Title: Anandamide

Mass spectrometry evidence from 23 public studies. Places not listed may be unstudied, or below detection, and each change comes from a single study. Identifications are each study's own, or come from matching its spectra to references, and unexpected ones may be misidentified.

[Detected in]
- blood plasma (Homo sapiens): 7 studies
- blood serum (Homo sapiens): 3 studies
- liver (Mus musculus): 2 studies
- blood serum (Mus musculus): 2 studies
- brain (Mus musculus): 2 studies
- feces (Felis catus): 1 study
- PC-3M cells (Homo sapiens): 1 study
- patient-derived xenograft tumor (Homo sapiens with Mus musculus): 1 study
- feces (Homo sapiens): 1 study
- MCF-7 cells (Homo sapiens): 1 study
- MDA-MB-231 cells (Homo sapiens): 1 study
- glioblastoma xenograft (Homo sapiens with Mus musculus): 1 study
- placenta (Mus musculus): 1 study
- fetal serum (Mus musculus): 1 study
- cecal contents (Mus musculus): 1 study
- cerebral cortex (Mus musculus): 1 study
- embryonic fibroblasts (Mus musculus): 1 study
- striatum (Mus musculus): 1 study
- heart (Sus scrofa): 1 study

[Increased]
- EDTA blood plasma of adults | acute GvHD onset vs no GvHD, both after allogeneic stem cell transplant | 1.5-fold (n=12)
- EDTA blood plasma of adults | transplant recipients at acute GvHD onset vs healthy sibling donors | 1.6-fold (n=12)

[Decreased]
- immortalized mouse embryonic fibroblasts (Pkm2 floxed, Cre-ER) | Pkm2 knockout (4-hydroxytamoxifen-induced Cre-ER) vs wild type | 1.8-fold (n=4)
- liver of C57BL/6 mice | postnatal day 56 vs postnatal day 21, vehicle-treated | 1.5-fold (n=6)